MGMG 18:3

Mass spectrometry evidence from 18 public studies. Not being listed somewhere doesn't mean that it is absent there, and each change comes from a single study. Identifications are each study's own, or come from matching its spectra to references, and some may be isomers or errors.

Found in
  shoot (Arabidopsis thaliana) [2 studies]
  leaf (Camellia sinensis) [2 studies]
  whole plant (Arabidopsis thaliana) [1 study]
  rosette (Arabidopsis thaliana) [1 study]
  leaf (Bougainvillea spectabilis) [1 study]
  cultured cells (Chlorella) [1 study]
  pistil (Clematis) [1 study]
  root (Cucurbita pepo) [1 study]
  tuber (Dioscorea polystachya) [1 study]
  leaf (Ginkgo biloba) [1 study]
  root (Medicago sativa) [1 study]
  leaf (Medicago sativa) [1 study]
  leaf (Nicotiana tabacum) [1 study]
  leaf (Osmanthus fragrans) [1 study]
  leaf (Plantago lanceolata) [1 study]
  shoot (Secale cereale) [1 study]

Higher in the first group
  October (5 °C soil, cold acclimation) vs September (20 °C soil), cv. Zhaodong, in roots of field-grown Medicago sativa (alfalfa) on saline-alkali soil: 1.6× (n=4)
  hydrogen-rich water vs water, both with 200 mM NaCl (1 day), in roots of Cucurbita pepo cv. Xinhu 105 seedlings: 1.8× (n=3)
  high light vs control light, 24 h, in leaf rosettes of soil-grown Arabidopsis thaliana Columbia plants: 2.4× (n=3)
  high light vs control light, 48 h, in leaf rosettes of soil-grown Arabidopsis thaliana Columbia plants: 2× (n=3)

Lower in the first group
  cv. Zhaodong vs cv. Blue Moon, September (20 °C soil), in roots of field-grown Medicago sativa (alfalfa) on saline-alkali soil: 1.8× (n=4)
  200 mM NaCl vs water (1 day), in roots of Cucurbita pepo cv. Xinhu 105 seedlings: 2.7× (n=3)